# Metabolites detected in intestinal contents of SAMP8 mice (positive ion mode)

The senescence-accelerated SAMP8 mouse shows early cognitive decline and is used to model Alzheimer's disease. In this survey, gut contents were analysed by untargeted reversed-phase LC-MS/MS in positive ion mode, pooling samples from all experimental groups, among them SAMP8 mice treated with acupuncture.

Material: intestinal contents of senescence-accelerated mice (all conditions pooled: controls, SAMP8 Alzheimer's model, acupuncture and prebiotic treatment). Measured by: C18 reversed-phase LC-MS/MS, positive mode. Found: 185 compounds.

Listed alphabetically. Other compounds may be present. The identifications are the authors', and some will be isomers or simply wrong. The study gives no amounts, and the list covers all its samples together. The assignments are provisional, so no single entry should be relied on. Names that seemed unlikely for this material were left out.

  1,3-Diaminopropane
  12-Ketodeoxycholic acid
  13-HODE
  2'-Deoxycytidine
  2-Aminoadipic acid
  2-Methylbutyrylglycine
  3,7-Dihydroxy-12-oxocholanoic acid
  3-Oxocholic acid
  4-Guanidinobutanoic acid
  4-Hydroxycinnamic acid
  4-Pyridoxic acid
  5'-Methylthioadenosine
  5-Hydroxyindoleacetic acid
  6-Ketolithocholic acid
  7,12-Diketolithocholic acid
  Adenine
  Adenosine
  Agmatine
  Ala-Leu
  Ala-Phe
  Ala-Pro
  Ala-Tyr
  alpha-Tocopherol
  AMP
  Arginine
  Asp-Leu
  Asparagine
  Aspartic acid
  Azelaic acid
  beta-Alanine
  beta-Muricholic acid
  Biliverdin
  Biotin
  CAR 16:0
  CAR 18:1
  CAR 2:0
  CAR 3:0
  CAR 4:0
  Carnitine
  Cer 18:1;O2/16:0
  Choline
  Citrulline
  Creatine
  Creatinine
  Cyclo(Pro-Val)
  Cysteine
  Cystine
  Cytidine
  Daidzein
  Daidzin
  dAMP
  dCMP
  Deoxyadenosine
  Deoxycholic acid
  Deoxyguanosine
  Desaminotyrosine
  DG 18:1_18:3
  Diaminopimelic acid
  Dihydroferulic acid
  Equol
  Ferulic acid
  gamma-Glu-Ala
  gamma-Glu-Glu
  gamma-Glu-Leu
  gamma-Glu-Met
  gamma-Glu-Phe
  gamma-Glu-Tyr
  gamma-Glu-Val
  Genistin
  Glucosamine
  Glutamic acid
  Glutamine
  Gly-Ile
  Gly-Leu
  Gly-Phe
  Gly-Pro
  Glycerophosphocholine
  Glycitein
  Hippuric acid
  His-Lys
  Histidine
  Imidazolelactic acid
  Imidazolepropionic acid
  Indole-3-acetic acid
  Indole-3-carboxylic acid
  Indole-3-propionic acid
  Indolelactic acid
  Inosine
  Isoleucine
  Kynurenic acid
  Leu-Ala
  Leu-Asn
  Leu-Leu
  LPC 14:0
  LPC 16:1
  LPC 18:0
  LPC 18:2
  LPC 18:3
  LPC 20:3
  LPC 20:4
  LPC 22:5
  LPC P-16:0
  LPE 16:0
  LPE 16:1
  LPE 18:1
  LPE 22:6
  LPE P-18:0
  LPE P-18:1
  Lys-Leu
  Lysine
  Maltose
  Methionine
  Methionine sulfoxide
  MG 14:0
  MG 16:0
  MG 16:1
  MG 18:1
  MG 18:2
  MG 20:4
  N-Acetylalanine
  N-Acetylaspartic acid
  N-Acetylgalactosamine
  N-Acetylglutamic acid
  N-Acetylneuraminic acid
  N6,N6,N6-Trimethyllysine
  N6-Acetyllysine
  N6-Methyladenosine
  N6-Methyllysine
  N8-Acetylspermidine
  Nicotinamide
  Nicotinic acid
  Oleoyl ethanolamide
  Ornithine
  Pantothenic acid
  PC 16:0_16:1
  PC 16:0_18:1
  PC 16:0_18:2
  PC 16:0_20:4
  PC 16:0_22:6
  PC 18:0_18:2
  PC 18:0_20:4
  PC 18:2_18:2
  PE 16:0_18:2
  PE 18:0_18:1
  Phe-Gly
  Phe-Leu
  Phe-Phe
  Phenylacetylglycine
  Phenylalanine
  Phosphate
  Phytosphingosine
  Pipecolic acid
  Pro-Leu
  Proline
  Pseudouridine
  Pyroglutamic acid
  Rhamnose
  Riboflavin
  Ribose
  Ser-Tyr
  Serine
  SM 18:1;O2/16:0
  Spermidine
  Sphingosine
  Stercobilin
  Stigmasterol
  Taurine
  Thiamine
  Thr-Phe
  Threonine
  Thymine
  Trimethylamine N-oxide
  Trp-Gly
  Uracil
  Uric acid
  Urobilin
  Urocanic acid
  Val-Gly
  Val-Leu
  Val-Met
  Val-Phe
  Val-Pro
  Xanthine
  Xanthosine
  Xanthurenic acid

Several compounds here point to gut bacteria. Diaminopimelic acid is a bacterial cell-wall component, stercobilin and urobilin come from microbial reduction of bilirubin, and equol, indole-3-propionic acid and imidazolepropionic acid are microbial metabolites. Dietary soy isoflavones such as daidzin, genistin and glycitein are also present.